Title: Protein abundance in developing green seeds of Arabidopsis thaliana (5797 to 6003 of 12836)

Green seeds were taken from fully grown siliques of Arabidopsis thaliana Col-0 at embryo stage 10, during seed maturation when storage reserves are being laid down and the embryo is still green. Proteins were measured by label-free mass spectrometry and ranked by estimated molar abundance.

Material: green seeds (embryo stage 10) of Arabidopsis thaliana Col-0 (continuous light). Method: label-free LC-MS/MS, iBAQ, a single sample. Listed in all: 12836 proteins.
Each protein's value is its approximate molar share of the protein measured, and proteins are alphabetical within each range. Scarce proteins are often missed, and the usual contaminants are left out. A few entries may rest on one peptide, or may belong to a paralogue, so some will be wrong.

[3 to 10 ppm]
5-formyltetrahydrofolate cyclo-ligase, mitochondrial (5FCL) [Q8L539]; Protein ACTIVITY OF BC1 COMPLEX KINASE 8, chloroplastic (ABC1K8) [Q93Y08]; ABC transporter G family member 15 (ABCG15) [Q8RWI9]; ABC transporter G family member 34 (ABCG34) [Q7PC87]; ABC transporter G family member 4 (ABCG4) [Q9SW08]; Calcium-transporting ATPase 1 (ACA1) [Q37145]; Probable aldo-keto reductase 2 (AGD2) [Q84M96]; AP-3 complex subunit mu (AP3M) [F4I562]; AP-5 complex subunit mu (AP5M) [Q8W0Z6].
Peptide chain release factor APG3, chloroplastic (APG3) [Q8RX79]; Putative L-ascorbate peroxidase 6 (APX6) [Q8GY91]; Rac-like GTP-binding protein ARAC10 (ARAC10) [O82481]; Two-component response regulator ARR18 (ARR18) [Q9FGT7]; Trihelix transcription factor ASIL2 (ASIL2) [Q9LJG8]; Uncharacterized protein (At1g15230) [AT1G15230]; Pentatricopeptide repeat-containing protein At1g15480, mitochondrial (At1g15480) [Q9XI21]; Splicing factor YJU2 (At1g17130) [AT1G17130]; Probable complex I intermediate-associated protein 30 (At1g17350) [Q9LQI7].
AT1G18460; Protein groES (At1g23100) [AT1G23100]; 5'-deoxynucleotidase (At1g26160) [AT1G26160]; F3H9.20 protein (At1g28140) [AT1G28140]; Electron carrier/iron ion-binding protein (At1g32730) [AT1G32730]; At1g43860 (At1g43860) [AT1G43860]; Uncharacterized protein (At1g48950) [AT1G48950]; non-specific serine/threonine protein kinase (At1g56145) [AT1G56145]; At1g61690 (At1g61690) [AT1G61690].
Probable 3-hydroxyisobutyrate dehydrogenase-like 3, mitochondrial (At1g71180) [Q949M8]; At1g71350 (At1g71350) [AT1G71350]; Hypoxanthine phosphoribosyltransferase (At1g71750) [AT1G71750]; SMP-LTD domain-containing protein (At1g73200) [AT1G73200]; Probable protein phosphatase 2C 17 (At1g78200) [Q8L7I4]; AT2G06010 protein (At2g06010) [AT2G06010]; Small ribosomal subunit protein bTHXm (At2g21290) [Q9SJU8]; SPT2 chromatin protein (At2g22720) [AT2G22720]; Probable protein phosphatase 2C 26 (At2g30170) [O64730].
Glucose-induced degradation-like protein (At2g37680) [AT2G37680]; Probable adenylate kinase 6, chloroplastic (At2g39270) [Q84JF7]; (thale cress) hypothetical protein (At2g39725) [AT2G39725]; Nucleolar histone methyltransferase-related protein (At2g40020) [AT2G40020]; Phosphoribosylformylglycinamidine synthase (At2g43235) [AT2G43235]; 2'-phosphotransferase (At2g45330) [AT2G45330]; At2g46000 (At2g46000) [AT2G46000]; Probable pre-mRNA-splicing factor ATP-dependent RNA helicase DEAH3 (At2g47250) [O22899]; AT3G01740.
At1g01640 (At3g01790) [AT3G01790]; AAA+ ATPase domain-containing protein (At3g03060) [AT3G03060]; AB hydrolase-1 domain-containing protein (At3g03230) [AT3G03230]; Diphthine--ammonia ligase (At3g04480) [AT3G04480]; Exportin-4 (At3g04490) [AT3G04490]; (thale cress) hypothetical protein (At3g04710) [AT3G04710]; AT3G05990; ARM repeat superfamily protein (At3g08947) [AT3G08947]; Vacuolar protein sorting 55 (VPS55) family protein (At3g11530) [AT3G11530].
HAT transposon superfamily protein (At3g13020) [AT3G13020]; (thale cress) hypothetical protein (At3g13845) [AT3G13845]; FAD/NAD(P)-binding oxidoreductase family protein (At3g44190) [AT3G44190]; (thale cress) hypothetical protein (At3g52470) [AT3G52470]; D-aminoacid aminotransferase-like PLP-dependent enzymes superfamily protein (At3g54970) [AT3G54970]; AT3G57000; Pectin lyase-like superfamily protein (At3g57790) [AT3G57790]; 2-(3-amino-3-carboxypropyl)histidine synthase subunit 2 (At3g59630) [AT3G59630]; Zinc knuckle (CCHC-type) family protein (At3g62330) [AT3G62330].
non-specific serine/threonine protein kinase (At3g63260) [AT3G63260]; AT4G00800; At4g04614 (At4g04614) [AT4G04614]; Sugar transporter ERD6-like 15 (At4g04760) [Q9M0Z9]; Serine/threonine-protein phosphatase 2A activator (At4g08960) [AT4G08960]; Thioredoxin family protein (At4g10000) [AT4G10000]; TMPIT-like protein (At4g10430) [AT4G10430]; AT4G14840; At4g15770 (At4g15770) [AT4G15770].
Cyclic phosphodiesterase (At4g18930) [O04147]; Excitatory amino acid transporter (At4g20150) [AT4G20150]; Putative rRNA methyltransferase (At4g25730) [AT4G25730]; (thale cress) hypothetical protein (At4g25770) [AT4G25770]; Thioredoxin-like 2-1, chloroplastic (At4g26160) [Q8LEK4]; AT4G30090; Nucleoporin (At4g31570) [AT4G31570]; Pentatricopeptide repeat-containing protein At4g38150 (At4g38150) [Q9SZL5]; GDSL esterase/lipase At5g03610 (At5g03610) [Q9LZS7].
Uncharacterized protein At5g03900, chloroplastic (At5g03900) [Q8GW20]; Probable methyltransferase PMT7 (At5g04060) [Q9LZA4]; Tudor/PWWP/MBT superfamily protein (At5g10950) [AT5G10950]; Uncharacterized protein At5g11600 (At5g11600) [AT5G11600]; Uncharacterized protein At5g11700 (At5g11700) [AT5G11700]; (thale cress) hypothetical protein (At5g12300) [AT5G12300]; NEF1 (At5g13390) [AT5G13390]; glucose-6-phosphate 1-epimerase (At5g14500) [AT5G14500]; Carbon-sulfur lyase (At5g16940) [AT5G16940].
(thale cress) hypothetical protein (At5g19590) [AT5G19590]; Chaperone DnaJ-domain superfamily protein (At5g22080) [AT5G22080]; AT5G23760; Translation factor GUF1 homolog, mitochondrial (At5g39900) [Q9FLE4]; AT5G40660; AT5G47020; ER membrane protein complex subunit 6 (At5g49540) [AT5G49540]; Transport inhibitor response 1-like protein (At5g49980) [Q9LTX2]; Probable RNA methyltransferase At5g51130 (At5g51130) [Q6NPC9].
Dbj|BAA83359.1 (At5g52180) [AT5G52180]; Cytochrome b561, DM13 and DOMON domain-containing protein At5g54830 (At5g54830) [Q9FFU6]; U4/U6.U5 small nuclear ribonucleoprotein 27kDa protein domain-containing protein (At5g57370) [AT5G57370]; Protein kinase domain-containing protein (At5g57610) [AT5G57610]; Stress up-regulated Nod 19 protein (At5g61820) [AT5G61820]; AT5G64420; Maf-like protein (At5g66550) [AT5G66550]; Inactive LRR receptor-like serine/threonine-protein kinase BIR2 (BIR2) [Q9LSI9]; DExH-box ATP-dependent RNA helicase DExH14 (BRR2C) [Q9FNQ1].
Probable CCR4-associated factor 1 homolog 7 (CAF1-7) [Q9SKZ2]; CBS domain-containing protein CBSCBSPB1 (CBSCBSPB1) [Q9FMV3]; Cellulose synthase A catalytic subunit 6 [UDP-forming] (CESA6) [Q94JQ6]; Alkaline/neutral invertase CINV2 (CINV2) [Q67XD9]; Cellulose synthase-like protein D2 (CSLD2) [Q9LFL0]; Cyclin-H1-1 (CYCH1-1) [Q8W5S1]; Protein DGS1, mitochondrial (DGS1) [Q8GUK1]; Chaperone protein dnaJ A6, chloroplastic (DJA6) [Q9SJZ7]; Protein DETOXIFICATION 33 (DTX33) [Q9SX83].
WD repeat-containing protein DWA2 (DWA2) [Q6NPN9]; Protein ENDOPLASMIC RETICULUM-ARRESTED PEN3 (EAP3) [Q9S7R7]; Enoyl-CoA delta isomerase 1, peroxisomal (ECI1) [O04469]; Leucine--tRNA ligase, chloroplastic/mitochondrial (EMB2369) [Q9XEA0]; Equilibrative nucleotide transporter 3 (ENT3) [Q9M0Y3]; Peptidyl-prolyl cis-trans isomerase FKBP16-1, chloroplastic (FKBP16-1) [Q944B0]; Putative fucosyltransferase-like protein (FUT12) [Q9FX97]; GATA transcription factor 28 (GATA28) [Q8H1G0]; Glucosamine inositolphosphorylceramide transferase 1 (GINT1) [Q84WB7].
ARF guanine-nucleotide exchange factor GNOM (GN) [Q42510]; Glutaredoxin-C5, chloroplastic (GRXC5) [Q8GWS0]; Glutathione S-transferase L2, chloroplastic (GSTL2) [Q9M2W2]; WD repeat-containing protein GTS1 (GTS1) [Q944S2]; High mobility group B protein 6 (HMGB6) [Q9SUP7]; Intermediate cleaving peptidase 55, mitochondrial (ICP55) [F4HZG9]; Transcriptional repressor ILP1 (ILP1) [Q9FNN3]; Iron-sulfur protein required for NADH dehydrogenase, mitochondrial (INDH) [O49472]; Probable serine/threonine protein kinase IREH1 (IREH1) [F4J6F6].
Kinesin-like protein KIN-13A (KIN13A) [Q940B8]; SNF1-related protein kinase regulatory subunit beta-1 (KINB1) [Q84VQ1]; L-cysteine desulfhydrase (LCD) [Q9M1R1]; GTPase LSG1-1 (LSG1-1) [Q9SHS8]; Sm-like protein LSM8 (LSM8) [Q8VYI0]; Non-specific lipid transfer protein GPI-anchored 29 (LTPG29) [Q9FY78]; Mediator of RNA polymerase II transcription subunit 10b (MED10B) [F4HPA7]; Mediator of RNA polymerase II transcription subunit 32 (MED32) [Q84VW5]; Septum site-determining protein minD homolog, chloroplastic (MIND1) [Q9MBA2].
Mitogen-activated protein kinase kinase 1 (MKK1) [Q94A06]; Protein MOS2 (MOS2) [Q9C801]; MRPL11 [AT4G35490]; WD-40 repeat-containing protein MSI5 (MSI5) [Q9SU78]; UDP-N-acetylmuramoyl-L-alanyl-D-glutamate--2,6-diaminopimelate ligase MurE homolog, chloroplastic (MURE) [F4I3P9]; 25S rRNA (cytosine-C(5))-methyltransferase NOP2A (NOP2A) [Q9FG73]; Nuclear pore complex protein NUP1 (NUP1) [Q9CAF4]; Nuclear pore complex protein NUP214 (NUP214) [F4I1T7]; Outer envelope pore protein 21A, chloroplastic (OEP21A) [Q6ID99].
Oxysterol-binding protein-related protein 3A (ORP3A) [Q9LZM1]; Pentatricopeptide repeat-containing protein At4g16390, chloroplastic (P67) [Q8GWE0]; Polyamine oxidase 2 (PAO2) [Q9SKX5]; Patellin-6 (PATL6) [Q9SCU1]; Plant cysteine oxidase 3 (PCO3) [Q1G3U6]; Plant cysteine oxidase 4 (PCO4) [Q9SJI9]; PWWP domain-containing protein 1 (PDP1) [F4K4D6]; Protein PELOTA 1 (PEL1) [Q9ZT87]; Peroxidase 19 (PER19) [O22959].
Phospholipase D gamma 1 (PLDGAMMA1) [Q9T053]; Phenolic glucoside malonyltransferase 1 (PMAT1) [Q940Z5]; Peroxisomal adenine nucleotide carrier 2 (PNC2) [Q8VZS0]; DNA polymerase lambda (POLL) [Q9FNY4]; Serine/threonine-protein phosphatase PP2A-2 catalytic subunit (PP2A2) [Q07098]; Soluble inorganic pyrophosphatase 5 (PPA5) [O82597]; Probable protein phosphatase 2C 20 (PPC3-1.2) [Q9SIU8]; CDP-diacylglycerol--serine O-phosphatidyltransferase 1 (PSS1) [F4HXY7]; RHOMBOID-like protein 3 (RBL3) [Q9LYP1].
DEAD-box ATP-dependent RNA helicase 5 (RH5) [Q9C551]; Replication protein A 70 kDa DNA-binding subunit A (RPA1A) [Q9SKI4]; 26S proteasome non-ATPase regulatory subunit 3 homolog B (RPN3B) [Q9LQR8]; Small ribosomal subunit protein uS9y (RPS16B) [Q9M8X9]; Protein S40-7 (S40-7) [Q9LKA1]; Probable aquaporin SIP1-2 (SIP1-2) [Q9FK43]; Signal peptide peptidase-like 1 (SPPL1) [Q93Z32]; Suppressor of RPS4-RLD 1 (SRFR1) [F4JS25]; Sulfiredoxin, chloroplastic/mitochondrial (SRX) [Q8GY89].
Protein STRICTOSIDINE SYNTHASE-LIKE 7 (SSL7) [Q9SD04]; SUPPRESSOR OF ABI3-5 (SUA) [F4JCU0]; Histone-lysine N-methyltransferase, H3 lysine-9 specific SUVH3 (SUVH3) [Q9C5P4]; Probable inactive histone-lysine N-methyltransferase SUVR2 (SUVR2) [Q9FNC7]; Protein trichome birefringence-like 45 (TBL45) [O80872]; Tubulin-folding cofactor C (TFCC) [Q9SMR2]; THO complex subunit 3 (THO3) [Q9FKT5]; Thylakoid lumenal 17.4 kDa protein, chloroplastic (TL17) [P81760]; Tobamovirus multiplication protein 1 (TOM1) [Q9FEG2].
Tetraspanin-20 (TOM2AH1) [Q9SVU4]; Tetraspanin-18 (TOM2AH2) [Q93XY5]; Tetraspanin-19 (TOM2AH3) [Q940P5]; Topless-related protein 1 (TPR1) [Q0WV90]; S-adenosyl-L-methionine-dependent tRNA 4-demethylwyosine synthase (TYW1) [Q8RXN5]; Ubiquitin carboxyl-terminal hydrolase (UCH1) [Q9FFF2]; Sterol 3-beta-glucosyltransferase UGT80B1 (UGT80B1) [Q9XIG1]; Transcription factor UNE12 (UNE12) [O22768]; Varicose-related protein (VCR) [Q9LTT9].
Inositol hexakisphosphate and diphosphoinositol-pentakisphosphate kinase VIP2 (VIP2) [Q84WW3]; Serine/threonine-protein kinase VPS15 (VPS15) [Q9M0E5]; Vacuolar protein sorting-associated protein 45 homolog (VPS45) [O49048]; Vesicle transport v-SNARE 12 (VTI12) [Q9SEL5]; DNA repair protein XRCC4 (XRCC4) [Q682V0]; Protein Ycf2 (ycf2-A) [P56786]; Photosystem I assembly protein Ycf4 (ycf4) [P56788]; Zinc-finger homeodomain protein 1 (ZHD1) [Q9FKP8]; Centromere/kinetochore protein zw10 homolog (ZW10) [O48626].